## Plasma lipids across alcohol-, steroid- and trauma-associated osteonecrosis of the femoral head in humans, by stage (negative ion mode)

Osteonecrosis of the femoral head is death of bone at the top of the thigh bone after its blood supply fails. It can follow long-term heavy drinking, high-dose glucocorticoid treatment or trauma such as a hip fracture. ARCO stages I/II are before the femoral head collapses and stages III/IV after it. Fasting EDTA plasma from patients and from healthy people seen at routine hospital check-ups was extracted with MTBE and profiled by C30 reverse-phase LC-MS in negative ion mode.

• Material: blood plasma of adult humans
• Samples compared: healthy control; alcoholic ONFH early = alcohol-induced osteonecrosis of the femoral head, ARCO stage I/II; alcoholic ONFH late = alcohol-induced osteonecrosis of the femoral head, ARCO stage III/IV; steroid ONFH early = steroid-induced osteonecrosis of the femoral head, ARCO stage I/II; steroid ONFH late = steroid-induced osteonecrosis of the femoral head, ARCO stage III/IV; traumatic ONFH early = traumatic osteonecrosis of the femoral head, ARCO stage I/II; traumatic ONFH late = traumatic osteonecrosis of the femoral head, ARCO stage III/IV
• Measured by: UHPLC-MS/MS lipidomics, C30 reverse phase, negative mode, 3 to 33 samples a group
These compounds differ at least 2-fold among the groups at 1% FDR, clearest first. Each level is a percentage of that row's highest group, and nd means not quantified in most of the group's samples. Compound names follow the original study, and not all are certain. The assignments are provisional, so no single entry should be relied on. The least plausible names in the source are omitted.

Name,healthy control,alcoholic ONFH early,alcoholic ONFH late,steroid ONFH early,steroid ONFH late,traumatic ONFH early,traumatic ONFH late
PE 18:1_22:6,88,100,56,27,18,78,49
PE 18:0_22:5,26,57,57,63,73,91,100
LPE 18:2,36,34,52,62,59,86,100
SM 18:1;O2/24:1,28,100,39,41,52,53,78
PC O-18:0_16:0,47,49,100,46,81,56,87
PE O-18:0_22:4,71,66,66,100,46,72,59

PE 18:0_22:5 is lowest in healthy controls and climbs to its peak in late-stage trauma-associated disease. PE 18:1_22:6, which carries docosahexaenoic acid, is lowest in late steroid-associated disease. The early alcohol-associated group is very small, so its peaks deserve caution.